# PC 18:3_22:6

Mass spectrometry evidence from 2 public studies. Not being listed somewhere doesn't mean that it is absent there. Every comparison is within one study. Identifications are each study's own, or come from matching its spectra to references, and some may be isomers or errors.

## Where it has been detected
cultured cells (Emiliania huxleyi) [1 study]
cultured cells (Emiliania huxleyi with Emiliania huxleyi virus) [1 study]
liver (Mus musculus) [1 study]